Title: Vicenin-1

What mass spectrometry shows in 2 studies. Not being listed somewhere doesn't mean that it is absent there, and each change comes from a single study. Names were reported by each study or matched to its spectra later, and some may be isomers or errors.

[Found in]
leaf (Arrhenatherum elatius) [1 study]
leaf (Bromus erectus) [1 study]
flower (Dendrobium officinale) [1 study]
leaf (Festuca rubra) [1 study]
leaf (Ranunculus acris) [1 study]
leaf (Trisetum flavescens) [1 study]